SM 18:2;O2/24:0

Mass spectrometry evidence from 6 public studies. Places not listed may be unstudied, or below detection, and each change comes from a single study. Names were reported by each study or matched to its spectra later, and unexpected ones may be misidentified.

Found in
• blood plasma (Homo sapiens)	3 studies
• liver (Mus musculus)	1 study
• milk (Mus musculus)	1 study
• kidney (Mus musculus)	1 study

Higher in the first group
• 30% cellulose fiber diet vs regular diet — liver of young male C57BL/6J mice — 1.7x (n=5)

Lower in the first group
• ischemia-reperfusion injury (45 days) vs uninjured, aged mice — kidneys of male C57BL/6J mice — 2x (n=3)